== Mameliella sp. CS4 filtrate and the extracellular metabolites of young Coscinodiscus radiatus ==

Young cells of the diatom Coscinodiscus radiatus were grown for 3 days either in cell-free filtrate of the marine bacterium Mameliella sp. CS4 or in control medium. Both media were f/2 seawater medium with extra silicate and eight added amino acids. The bacterium had been grown in the filtrate medium and removed by centrifugation and 0.2 µm filtration. The culture medium was profiled by LC-MS for a panel of annotated compounds centred on the methionine cycle.

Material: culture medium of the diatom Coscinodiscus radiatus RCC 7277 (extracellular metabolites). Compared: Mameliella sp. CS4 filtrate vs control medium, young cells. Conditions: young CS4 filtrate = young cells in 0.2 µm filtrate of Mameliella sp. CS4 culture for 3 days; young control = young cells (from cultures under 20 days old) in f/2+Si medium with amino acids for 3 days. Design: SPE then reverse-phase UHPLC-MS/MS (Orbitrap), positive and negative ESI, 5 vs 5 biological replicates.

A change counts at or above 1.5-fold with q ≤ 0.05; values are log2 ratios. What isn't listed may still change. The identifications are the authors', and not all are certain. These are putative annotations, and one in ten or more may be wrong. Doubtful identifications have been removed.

Of 20 compounds tested, 2 were higher and 1 lower in “young CS4 filtrate” than in “young control”.

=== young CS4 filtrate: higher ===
Adenosine — +1.3, 5/5 agree
5'-Methylthioadenosine — +0.9, 5/5 agree

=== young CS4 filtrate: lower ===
Betaine — -1.3, 5/5 agree

Adenosine rose about 2.5-fold and methylthioadenosine about 1.8-fold, while betaine fell about 2.4-fold. Young cells given Marinobacter sp. CS1 filtrate show much the same shift, so this looks like a shared response to bacterial filtrate rather than one specific to CS4. The filtrate's own bacterial metabolites may also contribute to the rises.